**Anthocyanins in juice from control Concord grapes (Vitis labrusca) grown in southern Brazil**

Juice was made by steam extraction from Concord grapes (Vitis labrusca) grown in Bento Gonçalves, southern Brazil, and hot-bottled. These vines were the water-sprayed controls in a trial testing whether methyl jasmonate, a plant defence hormone that acts as an elicitor of phenolic biosynthesis, raises polyphenol content in grapes grown under a subtropical climate.

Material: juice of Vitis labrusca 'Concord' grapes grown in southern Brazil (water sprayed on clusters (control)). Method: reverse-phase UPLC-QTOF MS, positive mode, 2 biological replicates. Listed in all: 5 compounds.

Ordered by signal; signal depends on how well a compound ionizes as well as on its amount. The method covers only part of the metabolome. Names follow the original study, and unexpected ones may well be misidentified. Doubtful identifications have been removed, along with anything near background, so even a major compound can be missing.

- Delphinidin 3-glucoside
- Cyanidin 3-glucoside
- Petunidin 3-glucoside
- Peonidin 3-glucoside
- Malvidin 3-glucoside

Delphinidin and cyanidin 3-glucosides, which carry B-ring hydroxyls not yet methylated, give the strongest signals, and the methylated malvidin and peonidin glucosides give the weakest.